Metabolite changes in peri-lesional brain tissue of aged mice 4 weeks after distal middle cerebral artery occlusion, compared with sham

Aged male C57BL/6J mice underwent distal middle cerebral artery occlusion, which blocks a branch of the artery supplying the cortex and produces a focal stroke, or a sham operation. Four weeks later, tissue spanning cortex, hippocampus and thalamus was taken next to the lesion, excluding the infarct itself, and from the matching region of sham brains. Metabolites were compared by untargeted liquid chromatography with tandem mass spectrometry.

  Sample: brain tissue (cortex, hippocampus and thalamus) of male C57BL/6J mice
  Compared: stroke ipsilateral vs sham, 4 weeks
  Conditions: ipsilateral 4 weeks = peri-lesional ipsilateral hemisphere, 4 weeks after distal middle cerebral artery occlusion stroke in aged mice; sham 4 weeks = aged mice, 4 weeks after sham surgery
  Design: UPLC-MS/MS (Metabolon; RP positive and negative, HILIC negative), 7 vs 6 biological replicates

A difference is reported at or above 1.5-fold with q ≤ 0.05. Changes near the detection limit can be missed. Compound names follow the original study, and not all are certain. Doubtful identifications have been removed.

Of 640 compounds tested, 20 were higher and 2 lower in “ipsilateral 4 weeks” than in “sham 4 weeks”.

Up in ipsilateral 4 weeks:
CAR 22:4 (tentative): 2.5x, 7/7 agree; CAR 22:0 (tentative): 2.2x, 7/7 agree; Leu-Ala: 1.9x, 7/7 agree; 2-Hydroxybehenic acid: 1.7x, 7/7 agree; CAR 20:4: 1.7x, 7/7 agree; S-Lactoylglutathione: 1.7x, 6/6 agree; CAR 20:0 (tentative): 1.7x, 7/7 agree; N-Monomethylarginine: 1.7x, 7/7 agree; Galactosylhydroxylysine: 1.7x, 7/7 agree; Putrescine: 1.7x, 7/7 agree; Azelaic acid: 1.7x, 7/7 agree; CAR 20:3 (tentative): 1.6x, 7/7 agree; CAR 18:1;OH: 1.6x, 7/7 agree; Cerebronic acid (tentative): 1.6x, 7/7 agree; Uric acid: 1.6x, 7/7 agree; epsilon-(gamma-Glutamyl)lysine: 1.6x, 7/7 agree; SM 33:1;O2 (tentative): 1.6x, 7/7 agree; N-Acetylputrescine: 1.5x, 7/7 agree; Stachydrine: 1.5x, 7/7 agree; CAR 17:0 (tentative): 1.5x, 7/7 agree.

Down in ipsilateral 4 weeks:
NADH: 2.9x, 7/7 agree; NAD+: 2x, 7/7 agree.

Long- and very-long-chain acylcarnitines (C17 to C22) make up much of the rise. They are joined by the 2-hydroxy fatty acids cerebronic and 2-hydroxybehenic acid, which are typical of myelin galactolipids, and by polyamines and uric acid. NADH and NAD+ are lower. The sampled tissue borders the infarct and likely includes degenerating white matter with reactive glia, so part of the change may reflect altered cell composition.